Soil metabolite changes 100 days after spiking agricultural soil with phenanthrene, pyrene and benzo(a)pyrene

Agricultural soil with long-term background PAH contamination was spiked with three polycyclic aromatic hydrocarbons, the three-ring phenanthrene, the four-ring pyrene and the five-ring carcinogen benzo(a)pyrene. It was then incubated in a greenhouse for 100 days beside unspiked soil from the same site. Soil metabolites were profiled by gas chromatography–mass spectrometry to see how a fresh pollutant load alters microbial metabolism in soil with a long history of PAH exposure.

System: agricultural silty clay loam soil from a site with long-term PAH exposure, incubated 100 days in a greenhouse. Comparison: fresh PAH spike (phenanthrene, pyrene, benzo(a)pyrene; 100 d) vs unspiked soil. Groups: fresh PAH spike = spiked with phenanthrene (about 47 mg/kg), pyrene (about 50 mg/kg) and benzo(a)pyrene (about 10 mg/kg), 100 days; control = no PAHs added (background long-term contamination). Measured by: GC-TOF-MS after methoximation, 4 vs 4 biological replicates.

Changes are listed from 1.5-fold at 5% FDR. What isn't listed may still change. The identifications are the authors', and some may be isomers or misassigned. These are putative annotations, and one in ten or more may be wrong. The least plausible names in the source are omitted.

Of 51 compounds tested, 1 was higher and 5 lower in “fresh PAH spike” than in “control”.

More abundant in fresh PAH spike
Name	Factor	Replicates agreeing	q
Guanine	3.3×	4/4	0.005

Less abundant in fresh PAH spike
Name	Factor	Replicates agreeing	q
Mannitol	6.5×	4/4	0.01
3-Hydroxybutyric acid	6.3×	4/4	2e-06
4-Hydroxybenzoic acid	3×	4/4	3e-05
Ethanolamine	2.2×	4/4	0.005
Asparagine	1.6×	4/4	0.009

Most of the shifts are decreases, across chemically unrelated compounds: the sugar alcohol mannitol, 3-hydroxybutyric acid, 4-hydroxybenzoic acid, ethanolamine and asparagine. Guanine rises. Soil extracts mix microbial, plant-derived and abiotic material, so single annotations from an untargeted survey should be read as putative.